Title: Metabolites in blood serum of Simmental cows (Bos taurus), negative-mode HILIC LC-MS

Serum was collected from Simmental cows 28 days after artificial insemination that followed oestrus synchronization. The cows were first-calf or older, and each had received intraperitoneal injections of L-arginine, L-citrulline or no amino acid, all pooled here. L-arginine is the substrate from which nitric oxide synthase makes nitric oxide, and L-citrulline is recycled into arginine, so both were tested as ways to support embryo implantation.

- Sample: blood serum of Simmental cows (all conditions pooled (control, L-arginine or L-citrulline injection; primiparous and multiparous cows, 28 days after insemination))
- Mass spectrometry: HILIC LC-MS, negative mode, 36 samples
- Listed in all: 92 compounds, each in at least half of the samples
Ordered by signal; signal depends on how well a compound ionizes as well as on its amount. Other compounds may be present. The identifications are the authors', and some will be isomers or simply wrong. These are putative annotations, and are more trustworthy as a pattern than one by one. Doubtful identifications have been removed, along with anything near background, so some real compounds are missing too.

Oleic acid; Palmitic acid; Linoleic acid; Hippuric acid; Glycocholic acid; Cholic acid; Indoxyl sulfate; p-Cresol; Benzoic acid; Lactic acid; Arachidonic acid; Cholesterol sulfate; Leucine; Heptadecanoic acid; Taurine; Palmitoleic acid; Pentadecanoic acid; PI 38:4; PC 36:1; Myristic acid; 3-Hydroxybutyric acid; Taurocholic acid; Valine; PE 18:0_20:4; Uridine; Ketoleucine; PE 18:0_18:2; Arachidic acid.
Pseudouridine; LPE 18:2; SM 34:1;O2; PI 36:2; PE P-16:0/20:4; Alanine; Deoxycholic acid; 9,10-EpOME; myo-Inositol; Glutamic acid; Glycerophosphoric acid; Lignoceric acid; PE 16:0_20:4; PC 35:2; FA 20:1; EPA; Proline; PC 33:1; Pantothenic acid; Threonic acid; alpha-Tocopherol; FA 24:1; 3-Methyl-2-oxobutanoic acid; Carnosine; Hexacosanoic acid; Indole-3-propionic acid; 4-Pyridoxic acid; PI 16:0_18:1.
Phenylalanine; PI 38:5; 5-Hydroxyindoleacetic acid; Cer 18:1;O2/16:0; Heneicosanoic acid; Tryptophan; Glucuronic acid; LPE 16:0; SM 34:2;O2; SM 33:1;O2; 2-Hydroxybutyric acid; 4-Hydroxybenzoic acid; PI 36:4; Gly-Leu; PI 34:2; Gluconic acid; LPE 18:1; PE P-16:0/22:6; N6-Acetyllysine; Inosine; Isobutyrylglycine; Glycerophosphoethanolamine; LPA 16:0; N-Acetylarginine; Uric acid; Phenylacetylglutamine; Kynurenine; Malic acid.
Aspartic acid; 2-Hydroxyglutaric acid; Quinic acid; SM 41:2;O2; Hydroxyphenyllactic acid; PI 38:6; Dimethylglycine; 1-Methylguanosine.

Free long-chain fatty acids, led by oleic and palmitic acid, rank highest in negative ionization, followed by hippuric acid and then glycine-conjugated and free bile acids. Benzoic acid, indoxyl sulfate and p-cresol also sit near the top. These derive from gut-microbial breakdown of dietary plant material and aromatic amino acids, in some cases followed by conjugation in the liver, which fits a forage-fed ruminant.